Title: Metabolites in serum-free DMEM conditioned by Bifidobacterium longum (positive-mode LC-MS)

The probiotic Bifidobacterium longum was washed and resuspended in serum-free DMEM, then kept at 37 °C for 48 hours. The cells were then spun out and the medium was filtered to give a cell-free microbial product, which was tested as a possible cancer immunotherapy ingredient. The filtrate was analysed by reverse-phase LC-MS in positive ion mode. It contains leftover DMEM components as well as anything the bacteria secreted or released.

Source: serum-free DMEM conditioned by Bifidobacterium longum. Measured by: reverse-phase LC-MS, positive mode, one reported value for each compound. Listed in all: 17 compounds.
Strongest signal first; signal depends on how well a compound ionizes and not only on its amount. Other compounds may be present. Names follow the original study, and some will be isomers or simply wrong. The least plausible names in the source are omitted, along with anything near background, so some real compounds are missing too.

{"rank": 1, "name": "Phenylalanine"}
{"rank": 2, "name": "Tyrosine"}
{"rank": 3, "name": "Methionine"}
{"rank": 4, "name": "Valine"}
{"rank": 5, "name": "Pantothenic acid"}
{"rank": 6, "name": "Tryptophan"}
{"rank": 7, "name": "Lysine"}
{"rank": 8, "name": "Choline"}
{"rank": 9, "name": "Histidine"}
{"rank": 10, "name": "Pyroglutamic acid"}
{"rank": 11, "name": "Threonine"}
{"rank": 12, "name": "Thiamine"}
{"rank": 13, "name": "Methionine sulfoxide"}
{"rank": 14, "name": "Glutamic acid"}
{"rank": 15, "name": "Riboflavin"}
{"rank": 16, "name": "4-Methyl-5-thiazoleethanol"}
{"rank": 17, "name": "5'-Methylthioadenosine"}

Nearly every top-ranked compound is a DMEM ingredient: amino acids such as phenylalanine, tyrosine, methionine and valine, plus pantothenate, choline, thiamine and riboflavin. This list mostly reflects the culture medium rather than bacterial products. Methionine sulfoxide is an oxidation product of methionine that can arise during culture or handling.